# Negative-ion metabolite profile of 8-day-old honey bee drone brains (Apis mellifera ligustica)

Male honey bees (drones) of the Italian subspecies were marked on emergence, kept in colonies and collected at 8 days old, before sexual maturity. Their brains were dissected free of the eyes, ocelli and head glands, pooled three per sample, and extracted with methanol/acetonitrile for untargeted reversed-phase LC-MS in negative ion mode. The study asked how brain metabolism shifts as drones mature alongside changes in their gut microbiota.

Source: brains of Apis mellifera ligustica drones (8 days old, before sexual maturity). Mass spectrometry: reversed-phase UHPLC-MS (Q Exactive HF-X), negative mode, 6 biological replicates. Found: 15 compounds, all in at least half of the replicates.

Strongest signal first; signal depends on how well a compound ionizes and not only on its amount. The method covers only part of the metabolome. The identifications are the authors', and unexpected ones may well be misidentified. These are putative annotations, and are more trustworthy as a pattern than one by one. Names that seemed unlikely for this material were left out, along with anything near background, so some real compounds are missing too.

- UDP-N-acetylglucosamine
- LPE 16:0
- LPE P-18:0
- Hydroxykynurenine
- Glycerol 3-phosphate
- N-Acetylglucosamine 6-phosphate
- Orotic acid
- Riboflavin
- Xanthosine
- CMP
- LPC O-16:0
- Malic acid
- Tyrosine
- LPC O-18:0
- Allantoin

UDP-N-acetylglucosamine, the activated sugar used for chitin synthesis and protein glycosylation, leads the list, followed by lysophosphatidylethanolamines. Hydroxykynurenine, an intermediate of the tryptophan–ommochrome pathway that supplies insect screening pigments, is also prominent. Only a small set of confidently named compounds is listed, so it is not a full inventory of the brain.